Hex2Cer 42:1;O2

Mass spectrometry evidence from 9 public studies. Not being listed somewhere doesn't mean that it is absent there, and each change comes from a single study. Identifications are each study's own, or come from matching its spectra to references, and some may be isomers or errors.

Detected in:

blood serum (Homo sapiens) | 2 studies
lung (Canis lupus familiaris) | 1 study
lung (Canis lupus familiaris with Toxocara canis) | 1 study
skeletal muscle (Homo sapiens) | 1 study
heart left ventricle (Homo sapiens) | 1 study
OVCAR-8 cells (Homo sapiens) | 1 study
brown adipose tissue (Mus musculus) | 1 study
kidney (Mus musculus) | 1 study
skeletal muscle satellite cells (Ovis aries) | 1 study

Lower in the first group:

aged (12 months) vs young (8 weeks), uninjured, in kidneys of male C57BL/6J mice: 1.8× (n=3)
aged (12 months) vs young (8 weeks), both after ischemia-reperfusion injury, in kidneys of male C57BL/6J mice: 1.7× (n=3)
MMD knockout vs non-targeting control, in human OVCAR-8 ovarian carcinoma cells: 1.6× (n=3)